Procyanidin A2

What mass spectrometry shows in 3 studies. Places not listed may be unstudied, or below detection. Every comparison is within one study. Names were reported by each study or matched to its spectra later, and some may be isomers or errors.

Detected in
- leaf (Kandelia obovata) — 1 study
- callus (Rhododendron bailiense) — 1 study
- wine (Vitis vinifera) — 1 study

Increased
- seedling-derived callus of Rhododendron bailiense | light (14 h light/10 h dark, 40 days) vs continuous darkness | 4.1x (n=6)